== MGDG 32:0 ==

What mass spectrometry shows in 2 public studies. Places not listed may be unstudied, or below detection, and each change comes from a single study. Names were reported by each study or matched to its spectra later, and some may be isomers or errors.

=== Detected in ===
• leaf (Solanum lycopersicum)	1 study
• fruit pericarp (Solanum lycopersicum)	1 study
• ocean water column (microbial community)	1 study